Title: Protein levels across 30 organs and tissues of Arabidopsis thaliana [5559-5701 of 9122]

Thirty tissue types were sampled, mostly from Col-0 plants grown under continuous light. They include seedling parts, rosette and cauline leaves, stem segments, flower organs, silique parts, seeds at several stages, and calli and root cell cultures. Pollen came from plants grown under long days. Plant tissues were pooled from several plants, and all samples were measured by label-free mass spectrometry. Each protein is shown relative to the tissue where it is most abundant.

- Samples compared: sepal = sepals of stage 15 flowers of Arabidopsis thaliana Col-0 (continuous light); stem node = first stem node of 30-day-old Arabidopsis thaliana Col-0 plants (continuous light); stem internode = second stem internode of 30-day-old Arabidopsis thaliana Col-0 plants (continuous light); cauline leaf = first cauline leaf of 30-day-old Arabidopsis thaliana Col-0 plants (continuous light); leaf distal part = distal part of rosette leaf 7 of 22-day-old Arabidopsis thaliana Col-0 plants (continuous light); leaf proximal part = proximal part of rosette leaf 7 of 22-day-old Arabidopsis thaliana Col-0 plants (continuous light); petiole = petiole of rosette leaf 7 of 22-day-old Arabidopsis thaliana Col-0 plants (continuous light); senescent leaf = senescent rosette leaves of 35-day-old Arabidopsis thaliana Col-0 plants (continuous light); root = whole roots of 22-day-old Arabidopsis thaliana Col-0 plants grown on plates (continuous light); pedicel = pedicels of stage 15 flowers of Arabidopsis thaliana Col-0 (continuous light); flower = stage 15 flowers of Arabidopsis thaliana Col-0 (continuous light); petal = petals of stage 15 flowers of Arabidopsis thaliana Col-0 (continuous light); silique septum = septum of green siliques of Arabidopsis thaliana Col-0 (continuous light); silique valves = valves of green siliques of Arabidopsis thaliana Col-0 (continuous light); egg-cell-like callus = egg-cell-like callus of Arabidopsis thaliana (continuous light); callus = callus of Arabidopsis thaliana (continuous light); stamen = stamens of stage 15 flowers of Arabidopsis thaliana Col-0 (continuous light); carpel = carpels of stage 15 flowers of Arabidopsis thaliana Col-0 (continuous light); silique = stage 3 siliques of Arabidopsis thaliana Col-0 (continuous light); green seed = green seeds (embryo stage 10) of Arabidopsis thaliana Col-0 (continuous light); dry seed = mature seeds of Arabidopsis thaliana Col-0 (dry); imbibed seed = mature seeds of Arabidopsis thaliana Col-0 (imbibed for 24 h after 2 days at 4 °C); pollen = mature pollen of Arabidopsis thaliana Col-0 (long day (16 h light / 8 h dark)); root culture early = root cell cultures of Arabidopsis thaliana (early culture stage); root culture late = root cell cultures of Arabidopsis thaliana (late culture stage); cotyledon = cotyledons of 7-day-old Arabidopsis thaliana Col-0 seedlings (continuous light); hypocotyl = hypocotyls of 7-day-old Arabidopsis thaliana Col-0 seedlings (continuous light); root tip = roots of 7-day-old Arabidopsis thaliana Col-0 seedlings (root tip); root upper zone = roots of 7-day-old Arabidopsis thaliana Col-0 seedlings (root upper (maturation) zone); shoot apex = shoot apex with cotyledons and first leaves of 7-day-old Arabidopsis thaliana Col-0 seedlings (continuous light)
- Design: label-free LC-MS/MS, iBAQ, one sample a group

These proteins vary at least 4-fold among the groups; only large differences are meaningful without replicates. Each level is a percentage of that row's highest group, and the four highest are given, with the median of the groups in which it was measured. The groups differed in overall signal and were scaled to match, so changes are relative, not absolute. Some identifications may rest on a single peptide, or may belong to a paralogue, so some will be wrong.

- PER51 Peroxidase 51 | senescent leaf (100), root upper zone (76), cauline leaf (56), root tip (52), median of 29 (11)
- At1g03050 Putative clathrin assembly protein At1g03050 | pollen (100), stamen (19), leaf proximal part (5), petal (4), median of 28 (1)
- MRL1 Pentatricopeptide repeat-containing protein MRL1, chloroplastic | cotyledon (100), shoot apex (86), leaf distal part (66), leaf proximal part (52), median of 29 (5)
- MAMYB Transcription factor MAMYB | pollen (100), green seed (48), root tip (35), stamen (23), median of 30 (12)
- PAGR Protein PECTIC ARABINOGALACTAN SYNTHESIS-RELATED | pollen (100), leaf proximal part (27), stamen (25), pedicel (23), median of 30 (13)
- ANN4 Annexin D4 | sepal (100), silique valves (96), pedicel (72), petiole (68), median of 30 (17)
- RPP8 Disease resistance protein RPP8 | cauline leaf (100), imbibed seed (70), leaf distal part (67), silique valves (67), median of 30 (16)
- At5g52340 Exocyst subunit Exo70 family protein | pollen (100), stamen (17), flower (3), petal (2), median of 29 (<1)
- AT5G57860 | root culture early (100), egg-cell-like callus (88), root culture late (84), imbibed seed (81), median of 30 (51)
- ARO1 | pollen (100), stamen (16), cauline leaf (9), petal (7), median of 30 (3)
- At4g16765 2-oxoglutarate (2OG) and Fe(II)-dependent oxygenase superfamily protein | egg-cell-like callus (100), root culture early (43), root culture late (42), senescent leaf (35), median of 30 (10)
- AIR9 187-kDa microtubule-associated protein AIR9 | stem internode (100), stem node (82), hypocotyl (50), root (37), median of 30 (18)
- At5g01710 Methyltransferase | pollen (100), stamen (21), pedicel (15), egg-cell-like callus (13), median of 30 (4)
- At1g20970 Calponin-like domain protein | green seed (100), pollen (87), root tip (42), silique valves (38), median of 30 (21)
- At5g65950 Uncharacterized protein At5g65950 | pollen (100), stamen (37), stem node (36), green seed (35), median of 30 (23)
- LSM6B Sm-like protein LSM36B | pollen (100), egg-cell-like callus (84), callus (73), leaf proximal part (66), median of 30 (31)
- PUX1 Plant UBX domain-containing protein 1 | dry seed (100), root culture early (74), imbibed seed (71), green seed (63), median of 30 (29)
- At3g54040 PAR1 protein | root upper zone (100), root (63), pollen (45), root tip (37), median of 17 (5)
- At1g25420 Uncharacterized protein At1g25420 | silique valves (100), hypocotyl (75), cauline leaf (26), cotyledon (25), median of 30 (11)
- RH16 DEAD-box ATP-dependent RNA helicase 16 | root culture early (100), root culture late (53), root tip (26), root upper zone (22), median of 30 (5)
- CML10 Calmodulin-like protein 10 | leaf distal part (100), cauline leaf (92), petiole (73), leaf proximal part (47), median of 23 (1)
- ERF113 Ethylene-responsive transcription factor ERF113 | egg-cell-like callus (100), root culture late (45), dry seed (34), imbibed seed (17), median of 22 (<1)
- WSD1 Wax ester synthase/diacylglycerol acyltransferase 1 | pedicel (100), silique (81), carpel (77), flower (29), median of 27 (2)
- NIA1 Nitrate reductase [NADH] 1 | root (100), cotyledon (65), hypocotyl (54), root culture early (54), median of 30 (13)
- TNO1 Trans-Golgi network-localized SYP41-interacting protein 1 | pollen (100), imbibed seed (43), dry seed (30), cotyledon (23), median of 30 (11)
- AE7 Protein AE7 | dry seed (100), egg-cell-like callus (95), root culture early (67), root culture late (58), median of 30 (19)
- EXPB1 Expansin-B1 | root upper zone (100), root tip (89), root (59), green seed (49), median of 25 (3)
- CKX1 Cytokinin dehydrogenase 1 | dry seed (100), green seed (29), silique valves (11), stem node (5), median of 24 (<1)
- TPS5 Alpha,alpha-trehalose-phosphate synthase [UDP-forming] 5 | root culture late (100), root culture early (96), stem internode (61), hypocotyl (55), median of 30 (24)
- SRK2A Serine/threonine-protein kinase SRK2A | senescent leaf (100), pollen (93), cotyledon (85), dry seed (85), median of 30 (52)
- ICS2 Isochorismate synthase 2, chloroplastic | cotyledon (100), sepal (66), stamen (47), hypocotyl (39), median of 17 (<1)
- ARD2 Acireductone dioxygenase 2 | callus (100), root culture late (71), petiole (21), root (18), median of 30 (11)
- LTO1 Thiol-disulfide oxidoreductase LTO1 | cauline leaf (100), silique valves (99), cotyledon (93), leaf proximal part (56), median of 30 (18)
- SAC1 Phosphatidylinositol-3-phosphatase SAC1 | pollen (100), stamen (18), senescent leaf (14), stem node (11), median of 30 (7)
- At3g08910 J domain-containing protein | pollen (100), green seed (36), root culture early (29), stamen (22), median of 30 (11)
- RTNLB8 Reticulon-like protein B8 | senescent leaf (100), stem node (58), sepal (52), cauline leaf (36), median of 30 (18)
- SMD3A Small nuclear ribonucleoprotein SmD3a | root culture early (100), egg-cell-like callus (96), callus (90), carpel (69), median of 30 (32)
- At3g28460 Methyltransferase | cotyledon (100), shoot apex (72), leaf distal part (44), leaf proximal part (33), median of 29 (4)
- CLC-A Chloride channel protein CLC-a | cotyledon (100), leaf proximal part (91), leaf distal part (75), green seed (71), median of 28 (17)
- VAMP727 Vesicle-associated membrane protein 727 | imbibed seed (100), green seed (78), dry seed (67), cauline leaf (62), median of 30 (31)
- At4g39820 Uncharacterized protein At4g39820 | pollen (100), callus (35), silique valves (35), green seed (34), median of 30 (26)
- RRP46 Exosome complex exonuclease RRP46 homolog | root culture early (100), egg-cell-like callus (88), callus (78), root culture late (58), median of 30 (18)
- GNTI Alpha-1,3-mannosyl-glycoprotein 2-beta-N-acetylglucosaminyltransferase | pollen (100), dry seed (76), green seed (52), silique valves (51), median of 30 (33)
- LARP1A La-related protein 1A | root culture early (100), root tip (39), root upper zone (38), callus (37), median of 30 (19)
- At5g57460 AT5G57460 protein | pollen (100), stem internode (97), stem node (94), leaf proximal part (80), median of 30 (54)
- At5g21080 Uncharacterized protein | pollen (100), cotyledon (71), stamen (7), root culture late (1), median of 21 (<1)
- At5g14790 TOG domain-containing protein | stem internode (100), leaf proximal part (86), pedicel (53), petiole (49), median of 30 (21)
- At1g09910 rhamnogalacturonan endolyase | pollen (100), stamen (32), silique valves (15), imbibed seed (15), median of 30 (7)
- At2g18690 Transmembrane protein | callus (100), senescent leaf (68), leaf proximal part (28), cauline leaf (24), median of 23 (3)
- At1g65295 Ubiquitin carboxyl-terminal hydrolase | petal (100), silique valves (94), sepal (92), silique septum (83), median of 25 (14)
- At2g41960 Uncharacterized protein At2g41960 | petiole (100), root tip (2), root upper zone (2), root culture early (2), median of 29 (<1)
- GB210 Nuclear pore complex protein GP210 | callus (100), egg-cell-like callus (94), imbibed seed (80), root culture late (71), median of 30 (39)
- At1g31760 DM2 domain-containing protein | dry seed (100), egg-cell-like callus (65), callus (61), root culture early (54), median of 23 (8)
- RH27 DEAD-box ATP-dependent RNA helicase 27 | root culture early (100), root culture late (44), root upper zone (35), callus (33), median of 30 (4)
- At4g13550 Uncharacterized protein At4g13550 | silique valves (100), senescent leaf (72), cauline leaf (64), sepal (46), median of 30 (12)
- HVA22J HVA22-like protein j | pollen (100), stamen (7), sepal (2), flower (1), median of 11 (<1)
- RFC5 Replication factor C subunit 5 | dry seed (100), egg-cell-like callus (77), root culture late (61), callus (51), median of 30 (15)
- PDL2 Pterin-4-alpha-carbinolamine dehydratase 2, mitochondrial | pollen (100), imbibed seed (91), dry seed (51), green seed (34), median of 30 (15)
- NAT3 Nucleobase-ascorbate transporter 3 | dry seed (100), imbibed seed (70), silique valves (59), stem internode (44), median of 30 (17)
- OEP80 Outer envelope protein 80, chloroplastic | cotyledon (100), cauline leaf (98), silique valves (81), leaf proximal part (79), median of 30 (50)
- At3g54760 Dentin sialophosphoprotein-like protein | imbibed seed (100), dry seed (82), egg-cell-like callus (72), callus (67), median of 30 (40)
- LHB1B1 | cotyledon (100), leaf proximal part (35), leaf distal part (30), shoot apex (21), median of 11 (6)
- SYP122 Syntaxin-122 | senescent leaf (100), root (74), root upper zone (57), egg-cell-like callus (28), median of 28 (8)
- At2g21480 Probable receptor-like protein kinase At2g21480 | pollen (100), leaf distal part (67), leaf proximal part (52), cauline leaf (39), median of 27 (5)
- NATA1 L-ornithine N5-acetyltransferase NATA1 | senescent leaf (100), petiole (70), leaf distal part (29), stem node (21), median of 18 (<1)
- SBT1.2 Subtilisin-like protease SBT1.2 | silique valves (100), sepal (93), cauline leaf (75), pedicel (71), median of 29 (12)
- MUB3 Membrane-anchored ubiquitin-fold protein 3 | silique valves (100), sepal (62), stem node (58), dry seed (57), median of 30 (33)
- At5g24840 tRNA (guanine-N(7)-)-methyltransferase | egg-cell-like callus (100), root culture early (85), root culture late (83), callus (66), median of 30 (20)
- SUS6 Sucrose synthase 6 | silique septum (100), stem internode (94), stem node (93), hypocotyl (43), median of 30 (15)
- At3g05280 Protein YIP | silique septum (100), pollen (92), green seed (86), stem internode (81), median of 30 (45)
- DGK7 Diacylglycerol kinase 7 | petal (100), stamen (48), sepal (41), senescent leaf (38), median of 30 (20)
- THIM Hydroxyethylthiazole kinase | cauline leaf (100), cotyledon (84), leaf distal part (49), senescent leaf (48), median of 30 (17)
- CESA8 Cellulose synthase A catalytic subunit 8 [UDP-forming] | stem internode (100), stem node (95), silique valves (8), silique septum (5), median of 28 (<1)
- IF3-2 Translation initiation factor IF3-2, chloroplastic | pedicel (100), leaf distal part (91), leaf proximal part (88), cotyledon (64), median of 30 (19)
- AOX1A Ubiquinol oxidase 1a, mitochondrial | egg-cell-like callus (100), root culture early (84), silique valves (73), root culture late (70), median of 29 (9)
- SYP61 Syntaxin-61 | pollen (100), dry seed (46), imbibed seed (45), senescent leaf (32), median of 30 (19)
- At1g29320 At1g29320 | root culture late (100), root culture early (88), callus (58), egg-cell-like callus (55), median of 30 (8)
- AT5G38180 | green seed (100), dry seed (19), imbibed seed (10), pollen (1), median of 5 (10)
- At3g02650 Small ribosomal subunit protein mS80 (rPPR6) | imbibed seed (100), root culture early (89), root tip (73), root culture late (62), median of 30 (16)
- SEC15A Exocyst complex component SEC15A | pollen (100), stamen (23), egg-cell-like callus (22), root culture late (16), median of 30 (5)
- CPK31 Calcium-dependent protein kinase 31 | green seed (100), imbibed seed (98), dry seed (24), root tip (7), median of 28 (<1)
- AT5G48430 | root upper zone (100), root (48), root tip (24), hypocotyl (13), median of 19 (1)
- HISN5A Imidazoleglycerol-phosphate dehydratase 1, chloroplastic | root culture late (100), dry seed (94), root culture early (70), egg-cell-like callus (57), median of 30 (17)
- At4g11860 Uncharacterized protein AT4g11860 | pollen (100), stamen (32), dry seed (30), green seed (26), median of 30 (17)
- JAL9 Jacalin-related lectin 9 | root tip (100), root (52), root upper zone (17), leaf proximal part (11), median of 23 (<1)
- DPBF2 ABSCISIC ACID-INSENSITIVE 5-like protein 1 | green seed (100), flower (3), silique septum (2), carpel (2), median of 25 (<1)
- At5g64270 Nuclear protein-like | egg-cell-like callus (100), root culture late (95), dry seed (89), root culture early (72), median of 30 (31)
- At1g03900 Uncharacterized protein At1g03900 | pollen (100), root tip (45), root upper zone (44), stem internode (44), median of 30 (25)
- At5g14170 SWI/SNF complex component SNF12 homolog | carpel (100), egg-cell-like callus (73), root culture early (62), petal (60), median of 30 (33)
- AMC1 Metacaspase-1 | pollen (100), leaf proximal part (73), senescent leaf (70), stamen (52), median of 30 (29)
- At5g66550 Maf-like protein | leaf proximal part (100), cotyledon (76), leaf distal part (61), shoot apex (58), median of 30 (32)
- ALDH3I1 Aldehyde dehydrogenase family 3 member I1, chloroplastic | cotyledon (100), cauline leaf (92), shoot apex (90), leaf proximal part (86), median of 30 (26)
- At3g15810 Protein LURP-one-related 12 | root upper zone (100), cotyledon (72), leaf proximal part (70), senescent leaf (62), median of 30 (33)
- RECA DNA repair protein recA homolog 1, chloroplastic | egg-cell-like callus (100), senescent leaf (51), silique valves (49), root culture late (45), median of 30 (26)
- ABCC3 ABC transporter C family member 3 | egg-cell-like callus (100), root culture early (80), root culture late (38), callus (27), median of 30 (6)
- GC5 Golgin candidate 5 | pollen (100), dry seed (41), root tip (39), root (31), median of 30 (22)
- AT1G23640 | pollen (100), stamen (16), cauline leaf (3), flower (3), median of 12 (<1)
- NAC089 NAC domain-containing protein 89 | petal (100), imbibed seed (54), dry seed (35), stamen (22), median of 18 (<1)
- At4g36530 AT4G36530 protein | cotyledon (100), leaf distal part (65), leaf proximal part (58), cauline leaf (51), median of 30 (16)
- EBS Chromatin remodeling protein EBS | egg-cell-like callus (100), callus (85), silique septum (75), silique (72), median of 30 (27)
- QQT2 GPN-loop GTPase QQT2 | egg-cell-like callus (100), root culture early (69), imbibed seed (66), callus (63), median of 30 (38)
- At5g14550 (thale cress) hypothetical protein | dry seed (100), stem node (7), green seed (6), silique valves (6), median of 30 (2)
- EPSIN2 Clathrin interactor EPSIN 2 | stem node (100), stem internode (86), cotyledon (57), senescent leaf (57), median of 30 (35)
- At1g15540 2-oxoglutarate-dependent dioxygenase-like protein | senescent leaf (100), silique valves (78), cauline leaf (63), petal (49), median of 29 (12)
- At2g17972 Expressed protein | cotyledon (100), cauline leaf (62), leaf distal part (61), shoot apex (54), median of 26 (8)
- At3g05070 At3g05070 | dry seed (100), carpel (50), silique (42), silique septum (26), median of 29 (6)
- APRF1 Protein ANTHESIS POMOTING FACTOR 1 | root culture early (100), root culture late (57), callus (32), imbibed seed (31), median of 30 (16)
- At3g25545 AT3g25550/MWL2_17 | root culture early (100), egg-cell-like callus (79), pollen (75), callus (63), median of 30 (28)
- At3g13940 DNA binding / DNA-directed RNA polymerase | root culture early (100), callus (72), root culture late (65), egg-cell-like callus (43), median of 29 (11)
- At2g12400 Uncharacterized protein At2g12400 | stem internode (100), stem node (81), silique septum (48), root tip (35), median of 28 (10)
- AT1G13340 | petiole (100), stem internode (91), silique valves (80), imbibed seed (8), median of 18 (2)
- At4g04940 Transducin family protein / WD-40 repeat family protein | root culture early (100), root culture late (41), callus (32), carpel (29), median of 30 (5)
- At4g11060 Single-stranded DNA-binding protein, mitochondrial | egg-cell-like callus (100), root culture early (85), sepal (74), callus (70), median of 30 (20)
- At1g59960 NADP-dependent oxidoreductase domain-containing protein | petiole (100), senescent leaf (84), root upper zone (74), callus (69), median of 28 (15)
- At1g63610 Uncharacterized protein | cotyledon (100), shoot apex (69), leaf distal part (65), pedicel (54), median of 30 (20)
- KNAT4 Homeobox protein knotted-1-like 4 | silique valves (100), imbibed seed (79), petal (77), cauline leaf (76), median of 30 (25)
- At1g56000 FAD/NAD(P)-binding oxidoreductase family protein | leaf proximal part (100), petiole (98), cauline leaf (93), senescent leaf (90), median of 30 (33)
- GAMT1 Gibberellic acid methyltransferase 1 | green seed (100), silique septum (14), root culture late (10), imbibed seed (10), median of 27 (<1)
- At2g31350 Hydroxyacylglutathione hydrolase 2, mitochondrial | pollen (100), senescent leaf (67), egg-cell-like callus (66), dry seed (50), median of 30 (24)
- At1g64235 Bifunctional inhibitor/lipid-transfer protein/seed storage 2S albumin superfamily protein | pollen (100), stamen (10), root upper zone (10), flower (4), median of 12 (3)
- WIN2 Probable protein phosphatase 2C 59 | pollen (100), imbibed seed (44), dry seed (30), senescent leaf (30), median of 30 (17)
- At2g21260 NAD(P)-linked oxidoreductase superfamily protein | green seed (100), imbibed seed (54), dry seed (48), silique septum (27), median of 28 (1)
- At3g03650 AT3G03650 protein | pollen (100), green seed (30), stamen (18), stem node (4), median of 27 (1)
- At2g42770 Expressed protein | cotyledon (100), cauline leaf (95), leaf proximal part (64), shoot apex (61), median of 30 (15)
- At5g40080 Uncharacterized protein | root culture early (100), root upper zone (71), root tip (70), carpel (69), median of 29 (26)
- SDH7A Succinate dehydrogenase subunit 7A, mitochondrial | pollen (100), stamen (71), silique valves (56), silique septum (53), median of 26 (15)
- UGT71C4 Flavonol 3-O-glucosyltransferase UGT71C4 | silique valves (100), cauline leaf (93), cotyledon (77), leaf proximal part (77), median of 30 (35)
- KLCR2 Protein KINESIN LIGHT CHAIN-RELATED 2 | stem internode (100), stem node (71), root tip (14), egg-cell-like callus (13), median of 28 (6)
- CYP71B5 Cytochrome P450 71B5 | senescent leaf (100), cotyledon (82), hypocotyl (67), dry seed (55), median of 30 (12)
- KOC1 Protein KINASE OF THE OUTER CHLOROPLAST MEMBRANE 1 | senescent leaf (100), silique valves (75), silique septum (62), sepal (59), median of 30 (26)
- SWA2 Protein SLOW WALKER 2 | root culture early (100), root culture late (47), callus (46), egg-cell-like callus (33), median of 30 (5)
- SPT6 Transcription elongation factor SPT6 homolog | root culture early (100), egg-cell-like callus (86), root culture late (82), carpel (71), median of 30 (35)
- At1g28540 (thale cress) hypothetical protein | dry seed (100), pollen (62), stem internode (44), green seed (41), median of 30 (18)
- GSTU18 Glutathione S-transferase U18 | leaf proximal part (100), leaf distal part (96), cotyledon (79), cauline leaf (69), median of 29 (14)
- At5g58640 (thale cress) hypothetical protein | imbibed seed (100), pollen (100), root culture early (77), root tip (53), median of 30 (34)
- CYP705A5 Cytochrome P450 705A5 | root tip (100), root (80), root upper zone (66), silique valves (13), median of 29 (2)
- CUL3A Cullin-3A | pollen (100), stamen (45), egg-cell-like callus (44), callus (44), median of 30 (24)
- UPS2 Ureide permease 2 | senescent leaf (100), silique valves (13), leaf proximal part (11), sepal (10), median of 23 (4)
- NFYC2 Nuclear transcription factor Y subunit C-2 | green seed (100), stem node (42), silique septum (31), carpel (22), median of 30 (4)
- MTP12 Metal tolerance protein 12 | cotyledon (100), leaf distal part (34), pedicel (19), stem internode (19), median of 29 (4)
- CRTISO Prolycopene isomerase, chloroplastic | leaf proximal part (100), cauline leaf (97), cotyledon (88), leaf distal part (65), median of 30 (30)
- At1g52420 (thale cress) hypothetical protein | shoot apex (100), green seed (12), stem node (10), petiole (9), median of 29 (5)
- AT1G61990 | root culture early (100), root culture late (65), egg-cell-like callus (53), callus (32), median of 30 (8)